== LPC 20:0 ==

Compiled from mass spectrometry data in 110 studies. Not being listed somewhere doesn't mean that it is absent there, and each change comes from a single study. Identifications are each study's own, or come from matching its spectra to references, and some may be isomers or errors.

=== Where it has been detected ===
blood serum (Mus musculus): 21 studies
blood serum (Homo sapiens): 20 studies
blood plasma (Homo sapiens): 17 studies
blood plasma (Mus musculus): 10 studies
liver (Mus musculus): 9 studies
blood serum (Rattus norvegicus): 6 studies
gastrocnemius muscle (Mus musculus): 2 studies
wing (Bombyx mori): 1 study
whole organism (Caenorhabditis elegans): 1 study
blood plasma (Canis lupus familiaris): 1 study
blood serum (Capra hircus): 1 study
seed (Coffea arabica): 1 study
blood (Homo sapiens): 1 study
HEK293T cells (Homo sapiens): 1 study
heart left ventricle (Homo sapiens): 1 study
AGS cells (Homo sapiens): 1 study
esophageal squamous cell carcinoma cells (Homo sapiens): 1 study
OVCAR-8 cells (Homo sapiens): 1 study
follicular fluid (Homo sapiens): 1 study
duodenal contents (Mus musculus): 1 study
jejunal contents (Mus musculus): 1 study
ileal contents (Mus musculus): 1 study
colon contents (Mus musculus): 1 study
heart left ventricle (Mus musculus): 1 study
jejunum (Mus musculus): 1 study
skin wound (Mus musculus): 1 study
MSIE cells (Mus musculus): 1 study
heart (Mus musculus): 1 study
milk (Mus musculus): 1 study
feces (Mus musculus): 1 study
stomach (Mus musculus): 1 study
brown adipose tissue (Mus musculus): 1 study
blood serum (Mus musculus with Babesia microti): 1 study
brain (Mus musculus): 1 study
grain (Oryza sativa): 1 study
blood plasma (Ovis aries): 1 study
liver (Rattus norvegicus): 1 study
blood plasma (Sus scrofa): 1 study
blood serum (Sus scrofa): 1 study
blubber (Tursiops truncatus): 1 study

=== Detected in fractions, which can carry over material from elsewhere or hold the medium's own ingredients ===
hepatocytes, lipid droplets (Mus musculus): 1 study

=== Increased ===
day 21 vs day 10 of experimental autoimmune myocarditis, vehicle-treated, in blood plasma of male BALB/c mice with experimental autoimmune myocarditis: 2.9-fold (n=6)
2 mM butyrate (2 days) vs untreated, in immortalized mouse small intestinal epithelial (MSIE) cells: 2.4-fold (n=4)

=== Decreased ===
co-housed with pet store mice (4 weeks) vs specific pathogen-free, BALB/c, in blood serum of BALB/c mice: 1.7-fold (n=6)
high-fat diet vs normal chow diet, in serum of Sprague-Dawley rats: 1.7-fold (n=6)
non-responder vs responder, in serum of mice from a model of immunotherapy resistance in gastrointestinal cancer: 1.6-fold (n=9)